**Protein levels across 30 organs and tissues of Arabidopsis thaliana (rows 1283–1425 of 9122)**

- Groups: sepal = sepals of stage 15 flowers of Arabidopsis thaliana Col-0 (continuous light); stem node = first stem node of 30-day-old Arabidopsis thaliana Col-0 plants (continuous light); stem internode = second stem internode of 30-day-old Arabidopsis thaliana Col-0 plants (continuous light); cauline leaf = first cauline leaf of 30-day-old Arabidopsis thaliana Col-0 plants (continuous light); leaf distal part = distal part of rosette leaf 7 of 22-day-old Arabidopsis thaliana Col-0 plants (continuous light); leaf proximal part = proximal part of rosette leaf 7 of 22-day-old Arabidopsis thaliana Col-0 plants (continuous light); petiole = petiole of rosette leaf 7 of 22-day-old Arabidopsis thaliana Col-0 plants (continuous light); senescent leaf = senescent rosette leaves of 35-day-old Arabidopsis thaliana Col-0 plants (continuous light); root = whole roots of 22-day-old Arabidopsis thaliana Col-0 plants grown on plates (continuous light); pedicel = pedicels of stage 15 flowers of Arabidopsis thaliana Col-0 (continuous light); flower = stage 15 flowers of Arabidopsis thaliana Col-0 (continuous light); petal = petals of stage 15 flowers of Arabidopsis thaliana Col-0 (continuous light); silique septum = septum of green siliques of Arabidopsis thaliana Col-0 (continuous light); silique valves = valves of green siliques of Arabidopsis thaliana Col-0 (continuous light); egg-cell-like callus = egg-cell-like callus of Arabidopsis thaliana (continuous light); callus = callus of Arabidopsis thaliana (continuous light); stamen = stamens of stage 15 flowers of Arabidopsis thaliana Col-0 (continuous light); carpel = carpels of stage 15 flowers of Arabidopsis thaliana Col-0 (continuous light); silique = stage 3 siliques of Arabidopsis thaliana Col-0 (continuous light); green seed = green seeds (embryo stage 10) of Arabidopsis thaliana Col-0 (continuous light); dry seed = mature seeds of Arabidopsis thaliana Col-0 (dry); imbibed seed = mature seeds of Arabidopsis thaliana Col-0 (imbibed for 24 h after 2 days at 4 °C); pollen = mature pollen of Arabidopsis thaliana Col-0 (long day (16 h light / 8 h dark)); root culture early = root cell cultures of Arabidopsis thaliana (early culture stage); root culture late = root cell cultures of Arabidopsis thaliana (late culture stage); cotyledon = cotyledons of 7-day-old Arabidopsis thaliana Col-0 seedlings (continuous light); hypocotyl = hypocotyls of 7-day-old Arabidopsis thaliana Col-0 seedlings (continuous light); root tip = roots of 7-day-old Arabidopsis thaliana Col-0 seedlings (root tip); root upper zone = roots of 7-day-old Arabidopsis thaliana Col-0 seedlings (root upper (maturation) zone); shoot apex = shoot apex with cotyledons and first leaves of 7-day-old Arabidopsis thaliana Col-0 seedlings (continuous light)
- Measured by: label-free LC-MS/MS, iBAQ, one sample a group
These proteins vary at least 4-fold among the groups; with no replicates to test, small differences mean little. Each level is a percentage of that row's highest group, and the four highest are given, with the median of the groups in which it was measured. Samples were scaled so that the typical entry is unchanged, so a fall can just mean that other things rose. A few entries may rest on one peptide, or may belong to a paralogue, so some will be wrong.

- PURA, Adenylosuccinate synthetase, chloroplastic [Q96529]: root culture late (100), root culture early (76), cotyledon (62), leaf distal part (46), median of 30 (22)
- PATL3, Patellin-3 [Q56Z59]: silique valves (100), stem internode (76), stem node (74), silique septum (60), median of 30 (16)
- At1g02816, Uncharacterized protein [AT1G02816]: silique valves (100), imbibed seed (68), dry seed (63), pollen (46), median of 30 (16)
- AHL, 3',5'-bisphosphate nucleotidase AHL [Q38945]: dry seed (100), imbibed seed (92), green seed (63), silique septum (11), median of 30 (3)
- NTF2B, Nuclear transport factor 2B [Q9C7F5]: leaf proximal part (100), stem node (77), stem internode (75), cotyledon (75), median of 30 (49)
- At5g16450, Putative 4-hydroxy-4-methyl-2-oxoglutarate aldolase 2 [Q9FFE0]: pollen (100), silique valves (49), stem node (47), stem internode (42), median of 30 (24)
- At5g19440, NAD-dependent epimerase/dehydratase domain-containing protein [AT5G19440]: root culture early (100), callus (99), silique septum (93), root culture late (91), median of 30 (37)
- CAD1, Probable cinnamyl alcohol dehydrogenase 1 [Q9CAI3]: imbibed seed (100), dry seed (86), callus (53), silique valves (40), median of 30 (12)
- NDB2, External alternative NAD(P)H-ubiquinone oxidoreductase B2, mitochondrial [Q94BV7]: pollen (100), senescent leaf (29), stamen (26), root tip (26), median of 30 (10)
- TS1, Threonine synthase 1, chloroplastic [Q9S7B5]: cotyledon (100), leaf distal part (74), shoot apex (70), pollen (57), median of 30 (35)
- At1g06260, Cysteine proteinases superfamily protein [AT1G06260]: stamen (100), pollen (88), flower (11), petal (3), median of 28 (<1)
- At5g22810, GDSL esterase/lipase At5g22810 [Q9FFC6]: imbibed seed (100), dry seed (63), green seed (38), hypocotyl (<1), median of 20 (<1)
- At1g13930, Nodulin-related protein 2 [Q9XI93]: stem node (100), petal (94), silique septum (82), pedicel (79), median of 30 (34)
- PPC4, Phosphoenolpyruvate carboxylase 4 [Q8GVE8]: pollen (100), stamen (18), flower (3), petal (2), median of 30 (<1)
- BXL4, Beta-D-xylosidase 4 [Q9FLG1]: imbibed seed (100), dry seed (90), silique septum (78), stamen (74), median of 30 (19)
- ALAAT1, Alanine aminotransferase 1, mitochondrial [F4I7I0]: callus (100), leaf proximal part (89), senescent leaf (89), silique septum (82), median of 30 (50)
- PPA5, Soluble inorganic pyrophosphatase 5 [O82597]: pollen (100), stamen (25), sepal (18), senescent leaf (13), median of 29 (7)
- RPL24, Large ribosomal subunit protein uL24c [P92959]: pedicel (100), cotyledon (95), leaf proximal part (94), leaf distal part (92), median of 30 (11)
- ACLB-2, ATP-citrate synthase beta chain protein 2 [Q9FGX1]: pollen (100), green seed (98), stem internode (94), stamen (90), median of 30 (50)
- HS1, Stress-response A/B barrel domain-containing protein HS1 [Q9LUV2]: cotyledon (100), cauline leaf (82), leaf distal part (80), shoot apex (70), median of 30 (39)
- CYCLASE3, Cyclase-like protein 3 [Q94LA9]: senescent leaf (100), stamen (82), imbibed seed (61), silique valves (58), median of 30 (17)
- RPL35B, Large ribosomal subunit protein uL29y [O80626]: pollen (100), silique septum (73), imbibed seed (54), pedicel (53), median of 30 (23)
- ANN2, Annexin D2 [Q9XEE2]: egg-cell-like callus (100), pollen (49), root culture late (46), root tip (42), median of 30 (19)
- CHLI1, Magnesium-chelatase subunit ChlI-1, chloroplastic [P16127]: cotyledon (100), shoot apex (91), leaf distal part (72), cauline leaf (54), median of 30 (8)
- PBB1, Proteasome subunit beta type-7-A [O23710]: pollen (100), root culture early (57), dry seed (51), root upper zone (43), median of 30 (28)
- BGAL4, Beta-galactosidase 4 [Q9SCV8]: silique valves (100), silique septum (91), sepal (37), stamen (15), median of 30 (3)
- PGL5, Probable 6-phosphogluconolactonase 5 [Q8LEV7]: carpel (100), silique (96), flower (57), pollen (46), median of 30 (2)
- PER16, Peroxidase 16 [Q96518]: root upper zone (100), root (74), root tip (72), callus (10), median of 29 (<1)
- SAC6, Phosphoinositide phosphatase SAC6 [Q7X911]: pollen (100), stamen (19), silique septum (8), imbibed seed (8), median of 30 (3)
- KAT5, 3-ketoacyl-CoA thiolase 5, peroxisomal [Q570C8]: petal (100), green seed (95), stamen (67), silique (47), median of 30 (22)
- STR9, Rhodanese-like domain-containing protein 9, chloroplastic [O48529]: cotyledon (100), cauline leaf (84), leaf distal part (79), leaf proximal part (75), median of 29 (13)
- DXR, 1-deoxy-D-xylulose 5-phosphate reductoisomerase, chloroplastic [Q9XFS9]: cotyledon (100), leaf distal part (73), leaf proximal part (71), shoot apex (67), median of 30 (12)
- PES1, Phytyl ester synthase 1, chloroplastic [Q9ZVN2]: sepal (100), petal (84), stamen (58), senescent leaf (47), median of 30 (4)
- CBSCBS2, SNF1-related protein kinase regulatory subunit gamma-1-like [Q9CAR3]: imbibed seed (100), dry seed (72), pollen (21), green seed (14), median of 30 (4)
- RPS10B, Small ribosomal subunit protein eS10y [Q9FFS8]: pollen (100), root culture early (81), carpel (71), pedicel (64), median of 30 (35)
- MTHFR2, Methylenetetrahydrofolate reductase (NADH) 2 [O80585]: stem node (100), stem internode (98), pollen (77), silique septum (75), median of 30 (34)
- GDPDL1, Glycerophosphodiester phosphodiesterase GDPDL1 [Q7Y208]: cauline leaf (100), leaf proximal part (79), leaf distal part (64), senescent leaf (62), median of 29 (3)
- ATSEH [AT2G26740]: silique septum (100), silique valves (97), imbibed seed (74), senescent leaf (73), median of 30 (13)
- At3g26460, Major latex protein-like [AT3G26460]: cotyledon (100), root (96), cauline leaf (87), hypocotyl (85), median of 30 (12)
- RD19C, Probable cysteine protease RD19C [Q9SUL1]: senescent leaf (100), silique valves (71), silique septum (42), sepal (35), median of 30 (7)
- At4g13200, Uncharacterized protein At4g13200, chloroplastic [Q8LDV3]: dry seed (100), imbibed seed (77), silique valves (59), cotyledon (53), median of 30 (24)
- At1g22410, Phospho-2-dehydro-3-deoxyheptonate aldolase [AT1G22410]: stem internode (100), stem node (91), root upper zone (37), root tip (36), median of 30 (13)
- COR15B, Protein COLD-REGULATED 15B, chloroplastic [Q9SIN5]: pedicel (100), sepal (34), petal (16), stamen (9), median of 29 (1)
- At1g29660, GDSL esterase/lipase At1g29660 [Q9C7N5]: leaf distal part (100), leaf proximal part (96), cauline leaf (77), petiole (71), median of 30 (12)
- GLP10, Germin-like protein subfamily 2 member 4 [Q9M263]: silique septum (100), silique valves (52), stem node (50), stem internode (50), median of 29 (7)
- RPS20B, Small ribosomal subunit protein uS10y [Q9STY6]: pollen (100), shoot apex (82), cotyledon (76), imbibed seed (74), median of 30 (38)
- CYS1, Cysteine proteinase inhibitor 1 [Q945Q1]: pollen (100), stem node (48), root tip (42), petiole (41), median of 30 (24)
- CAC2, Biotin carboxylase, chloroplastic [O04983]: green seed (100), shoot apex (99), stem internode (74), pollen (69), median of 30 (36)
- HCF244, Protein HIGH CHLOROPHYLL FLUORESCENCE PHENOTYPE 244, chloroplastic [O65502]: cauline leaf (100), cotyledon (97), leaf proximal part (70), leaf distal part (63), median of 30 (5)
- At1g60710, Probable aldo-keto reductase 4 [Q93ZN2]: dry seed (100), imbibed seed (78), silique septum (70), stem node (61), median of 30 (38)
- GGH2, Gamma-glutamyl hydrolase 2 [O65355]: silique valves (100), petal (73), stamen (66), sepal (59), median of 30 (14)
- At2g22795, Uncharacterized protein [AT2G22795]: pollen (100), stamen (13), root tip (9), silique (9), median of 30 (3)
- At1g23130, At1g23130/T26J12_10 [AT1G23130]: senescent leaf (100), cauline leaf (44), stem internode (43), leaf proximal part (32), median of 29 (4)
- At4g15610, CASP-like protein 1D1 [Q9FE29]: silique septum (100), silique valves (26), senescent leaf (24), callus (21), median of 20 (3)
- ACR12, ACT domain-containing protein ACR12 [Q9LZ23]: egg-cell-like callus (100), root culture late (74), cotyledon (54), root tip (52), median of 30 (32)
- APT3, Adenine phosphoribosyltransferase 3 [Q9SUW2]: silique valves (100), silique septum (76), sepal (65), cauline leaf (49), median of 30 (19)
- VLN5, Villin-5 [Q9LVC6]: pollen (100), stamen (17), flower (3), dry seed (3), median of 30 (<1)
- HACL, 2-hydroxyacyl-CoA lyase [Q9LF46]: silique valves (100), senescent leaf (79), pollen (72), imbibed seed (58), median of 30 (28)
- RPL10, Large ribosomal subunit protein uL10c [Q9FY50]: leaf proximal part (100), cotyledon (96), leaf distal part (91), shoot apex (89), median of 30 (9)
- EMB1241 [AT5G17710]: cotyledon (100), leaf distal part (78), shoot apex (73), leaf proximal part (68), median of 30 (20)
- At2g28440, En/Spm-like transposon protein [AT2G28440]: pollen (100), stamen (9), flower (2), petal (1), median of 14 (<1)
- PCNA, Proliferating cellular nuclear antigen 1 [Q9M7Q7]: egg-cell-like callus (100), root culture early (84), callus (79), root culture late (79), median of 30 (35)
- AGAL3, Alpha-galactosidase 3 [Q8VXZ7]: dry seed (100), silique valves (79), senescent leaf (77), imbibed seed (74), median of 30 (23)
- PAP21, Purple acid phosphatase 21 [Q9LXI4]: pollen (100), stamen (22), flower (4), petal (3), median of 25 (<1)
- At5g47890, NADH dehydrogenase [ubiquinone] 1 alpha subcomplex subunit 2 [Q9FIJ2]: silique septum (100), pollen (73), stamen (49), pedicel (46), median of 30 (17)
- NFD2, Protein NUCLEAR FUSION DEFECTIVE 2 [Q9FYL8]: dry seed (100), imbibed seed (55), egg-cell-like callus (10), root culture late (4), median of 30 (<1)
- At5g47190, Large ribosomal subunit protein bL19cy [Q8RXX5]: cotyledon (100), shoot apex (85), leaf distal part (71), leaf proximal part (69), median of 30 (7)
- PDH-E1 BETA, Pyruvate dehydrogenase E1 component subunit beta-2, chloroplastic [Q9C6Z3]: green seed (100), leaf distal part (48), shoot apex (42), cotyledon (39), median of 30 (18)
- HOL2, Probable thiol methyltransferase 1 [O80562]: callus (100), dry seed (<1), pollen (<1), root (<1), median of 22 (<1)
- At4g39970, Haloacid dehalogenase-like hydrolase domain-containing protein At4g39970 [Q680K2]: cotyledon (100), cauline leaf (62), leaf distal part (53), shoot apex (44), median of 29 (6)
- RH11, DEAD-box ATP-dependent RNA helicase 11 [Q8LA13]: pollen (100), root culture early (59), green seed (40), root culture late (38), median of 30 (21)
- RACK1C, Small ribosomal subunit protein RACK1x [Q9LV28]: root culture early (100), pollen (97), root upper zone (72), root tip (65), median of 30 (30)
- At2g24420, AT2G24420 protein [AT2G24420]: dry seed (100), imbibed seed (81), green seed (50), pollen (44), median of 30 (16)
- MBP1, Myrosinase-binding protein 1 [Q9SAV0]: stamen (100), flower (63), carpel (45), sepal (45), median of 29 (7)
- CCT7, T-complex protein 1 subunit eta [Q9SF16]: pollen (100), root tip (64), root (60), root upper zone (56), median of 30 (37)
- LACS9, Long chain acyl-CoA synthetase 9, chloroplastic [Q9CAP8]: stamen (100), green seed (74), sepal (30), petal (29), median of 30 (13)
- At4g00165, Putative lipid-binding protein At4g00165 [Q8RW93]: leaf proximal part (100), senescent leaf (46), leaf distal part (32), sepal (30), median of 21 (10)
- At4g21620, (thale cress) hypothetical protein [AT4G21620]: callus (100), root culture early (63), petal (41), root culture late (41), median of 30 (17)
- XI-E, Myosin-11 [F4HWY6]: pollen (100), stamen (16), petal (4), flower (3), median of 30 (1)
- LRX7, Leucine-rich repeat extensin-like protein 7 [Q4PSE6]: pollen (100), stamen (18), flower (4), petal (3), median of 27 (<1)
- ALDH3F1, Aldehyde dehydrogenase family 3 member F1 [Q70E96]: pedicel (100), petal (53), petiole (43), sepal (43), median of 30 (23)
- MAP65-2, 65-kDa microtubule-associated protein 2 [Q8LEG3]: imbibed seed (100), carpel (10), silique (7), root culture late (4), median of 30 (1)
- MES2, Methylesterase 2 [O80476]: cotyledon (100), leaf proximal part (81), cauline leaf (67), leaf distal part (59), median of 30 (6)
- OSM34, Osmotin-like protein OSM34 [P50700]: callus (100), root (41), root upper zone (34), senescent leaf (33), median of 26 (<1)
- At3g22850, (thale cress) hypothetical protein [AT3G22850]: pollen (100), root upper zone (42), root (34), stamen (26), median of 30 (13)
- At3g27930, Beta-galactosidase [AT3G27930]: pollen (100), stamen (21), imbibed seed (12), root culture early (11), median of 30 (3)
- At3g55430, glucan endo-1,3-beta-D-glucosidase [AT3G55430]: pollen (100), stamen (43), silique septum (34), egg-cell-like callus (30), median of 30 (9)
- DIR20, Dirigent protein 20 [Q9C891]: silique septum (100), sepal (93), silique valves (91), senescent leaf (82), median of 30 (32)
- AT3G55190: pollen (100), stamen (17), imbibed seed (5), flower (3), median of 28 (<1)
- HSP70-3, Heat shock 70 kDa protein 3 [O65719]: pollen (100), egg-cell-like callus (73), senescent leaf (63), root culture early (63), median of 30 (44)
- At3g07010, Probable pectate lyase 8 [Q9M8Z8]: petal (100), stamen (51), pedicel (35), silique septum (25), median of 30 (10)
- At1g51650, ATP synthase subunit epsilon, mitochondrial [Q96253]: stamen (100), pollen (83), pedicel (77), silique septum (77), median of 30 (19)
- At2g02720, Probable pectate lyase 6 [O64510]: pollen (100), stamen (18), flower (3), petal (3), median of 18 (<1)
- ATTI1, Defensin-like protein 195 [Q42328]: senescent leaf (100), silique septum (60), silique valves (23), egg-cell-like callus (19), median of 29 (1)
- UAH, Ureidoglycolate hydrolase [Q8VXY9]: dry seed (100), imbibed seed (97), sepal (48), stamen (46), median of 30 (14)
- LHCB4.3, Chlorophyll a-b binding protein CP29.3, chloroplastic [Q9S7W1]: sepal (100), cauline leaf (65), silique septum (55), stem internode (53), median of 27 (16)
- HSP70-7, Heat shock 70 kDa protein 7, chloroplastic [Q9LTX9]: cotyledon (100), shoot apex (78), cauline leaf (74), leaf distal part (67), median of 30 (18)
- AT5G56350: root culture early (100), pollen (64), root culture late (55), root upper zone (53), median of 30 (33)
- ADF3, Actin-depolymerizing factor 3 [Q9ZSK4]: leaf proximal part (100), petiole (100), leaf distal part (97), cotyledon (84), median of 30 (45)
- ACX3, Acyl-coenzyme A oxidase 3, peroxisomal [P0CZ23]: pollen (100), stamen (42), imbibed seed (38), dry seed (30), median of 30 (17)
- PAP3, Probable plastid-lipid-associated protein 3, chloroplastic [O82291]: silique valves (100), senescent leaf (85), cauline leaf (80), cotyledon (75), median of 30 (29)
- LHCA2, Photosystem I chlorophyll a/b-binding protein 2, chloroplastic [Q9SYW8]: cotyledon (100), leaf proximal part (89), leaf distal part (78), sepal (75), median of 25 (13)
- At2g18340, Late embryogenesis abundant domain-containing protein / LEA domain-containing protein [AT2G18340]: pollen (100), dry seed (38), imbibed seed (23), stamen (8), median of 30 (<1)
- ACO4, 1-aminocyclopropane-1-carboxylate oxidase 4 [Q06588]: senescent leaf (100), cotyledon (41), leaf distal part (38), leaf proximal part (34), median of 30 (4)
- RPL14A, Large ribosomal subunit protein eL14z [Q9SIM4]: pollen (100), root tip (55), shoot apex (47), cotyledon (38), median of 30 (17)
- UCH3, Ubiquitin carboxyl-terminal hydrolase 3 [Q8GWE1]: pollen (100), imbibed seed (50), dry seed (46), egg-cell-like callus (42), median of 30 (15)
- A36, Aspartic proteinase 36 [Q4V3D2]: pollen (100), stamen (23), flower (6), petal (4), median of 28 (<1)
- AKR2A, Ankyrin repeat domain-containing protein 2A [Q9SAR5]: cotyledon (100), leaf distal part (76), shoot apex (71), cauline leaf (66), median of 30 (26)
- RABD2B, Ras-related protein RABD2b [Q9FPJ4]: pollen (100), imbibed seed (84), dry seed (70), stamen (43), median of 30 (25)
- At3g10020, Plant/protein [AT3G10020]: dry seed (100), imbibed seed (58), callus (4), silique (2), median of 30 (<1)
- At1g18720, At1g18720/F6A14_17 [AT1G18720]: cauline leaf (100), silique valves (86), senescent leaf (29), petal (16), median of 30 (4)
- PDCB4, PLASMODESMATA CALLOSE-BINDING PROTEIN 4 [Q93V72]: dry seed (100), imbibed seed (61), silique valves (43), petal (35), median of 30 (14)
- ACP4, Acyl carrier protein 4, chloroplastic [Q9SW21]: cotyledon (100), leaf distal part (96), silique valves (88), cauline leaf (87), median of 29 (16)
- PAB5, Polyadenylate-binding protein 5 [Q05196]: pollen (100), root culture early (19), stamen (15), green seed (10), median of 30 (5)
- CBR1, NADH--cytochrome b5 reductase 1 [Q9ZNT1]: petal (100), stem internode (97), silique septum (89), stamen (86), median of 30 (55)
- RPN2, Dolichyl-diphosphooligosaccharide--protein glycosyltransferase subunit 2 [Q93Z16]: pollen (100), root tip (46), stamen (45), root upper zone (43), median of 30 (33)
- LACS4, Long chain acyl-CoA synthetase 4 [Q9T0A0]: leaf proximal part (100), green seed (97), cotyledon (94), root upper zone (94), median of 30 (52)
- GRF7, 14-3-3-like protein GF14 nu [Q96300]: pollen (100), dry seed (54), silique septum (49), sepal (47), median of 30 (32)
- DIR13, Dirigent protein 13 [Q9T017]: hypocotyl (100), root upper zone (70), root (54), root tip (33), median of 29 (<1)
- ARD3, Acireductone dioxygenase 3 [Q8W108]: sepal (100), silique septum (82), senescent leaf (58), silique valves (42), median of 30 (24)
- At5g64790, glucan endo-1,3-beta-D-glucosidase [AT5G64790]: pollen (100), stamen (15), flower (3), silique septum (3), median of 23 (<1)
- PAD1, Proteasome subunit alpha type-7-A [P30186]: dry seed (100), egg-cell-like callus (64), pollen (62), silique septum (62), median of 30 (45)
- At5g24165, (thale cress) hypothetical protein [AT5G24165]: leaf proximal part (100), pedicel (73), cotyledon (62), hypocotyl (61), median of 30 (19)
- NTF2A, Nuclear transport factor 2A [Q9FZK4]: leaf proximal part (100), stem internode (75), stem node (55), pedicel (54), median of 30 (31)
- TMN3, Transmembrane 9 superfamily member 3 [Q9ZPS7]: pollen (100), stamen (27), petiole (25), green seed (25), median of 30 (19)
- KAB1, Probable voltage-gated potassium channel subunit beta [O23016]: dry seed (100), imbibed seed (70), green seed (50), cauline leaf (48), median of 30 (35)
- At3g03080, 2-alkenal reductase [NAD(P)(+)] [AT3G03080]: pollen (100), stamen (16), flower (3), petal (2), median of 20 (<1)
- XK2, Xylulose kinase 2 [Q949W8]: pollen (100), imbibed seed (36), dry seed (36), stamen (34), median of 30 (19)
- At1g64650, Molybdate-anion transporter [AT1G64650]: pollen (100), stamen (20), pedicel (14), root (13), median of 30 (8)
- BGLU15, Beta-glucosidase 15 [O64879]: dry seed (100), silique septum (84), green seed (68), imbibed seed (44), median of 30 (2)
- FAMT, Farnesoic acid carboxyl-O-methyltransferase [Q9FYC4]: senescent leaf (100), leaf distal part (28), leaf proximal part (26), petiole (24), median of 27 (<1)
- MYH, Adenine DNA glycosylase [F4JRF4]: leaf distal part (100), cotyledon (90), leaf proximal part (86), cauline leaf (63), median of 30 (9)
- APM1, Aminopeptidase M1 [Q8VZH2]: pollen (100), imbibed seed (62), dry seed (62), silique valves (57), median of 30 (31)
- GAPCP1, Glyceraldehyde-3-phosphate dehydrogenase GAPCP1, chloroplastic [Q9SAJ6]: root upper zone (100), root (75), root tip (69), root culture late (65), median of 30 (14)
- RPS20, Small ribosomal subunit protein bS20c [Q9ASV6]: pedicel (100), cotyledon (58), shoot apex (49), silique (46), median of 29 (16)
- ACX1.2, Putative peroxisomal acyl-coenzyme A oxidase 1.2 [Q9ZQP2]: pollen (100), stamen (18), petal (8), root culture late (7), median of 30 (2)
- PREP1, Presequence protease 1, chloroplastic/mitochondrial [Q9LJL3]: cotyledon (100), cauline leaf (93), leaf distal part (81), leaf proximal part (79), median of 30 (22)
- At3g15090, AT3g15090/K15M2_24 [AT3G15090]: imbibed seed (100), dry seed (90), pollen (82), root (55), median of 30 (16)
- SFGH, S-formylglutathione hydrolase [Q8LAS8]: petiole (100), leaf proximal part (96), imbibed seed (85), stem node (82), median of 30 (46)
- At4g12980, Cytochrome b561 and DOMON domain-containing protein At4g12980 [Q9SV71]: pollen (100), stamen (19), petal (10), cotyledon (10), median of 30 (2)
- CRRSP18, Cysteine-rich repeat secretory protein 18 [Q9LRM1]: pollen (100), stamen (21), flower (4), petal (3), median of 22 (<1)
- RCCR, Red chlorophyll catabolite reductase, chloroplastic [Q8LDU4]: silique valves (100), dry seed (87), imbibed seed (83), cauline leaf (80), median of 30 (29)
- PAE7, Pectin acetylesterase 7 [Q940J8]: silique valves (100), senescent leaf (70), silique septum (68), dry seed (65), median of 30 (32)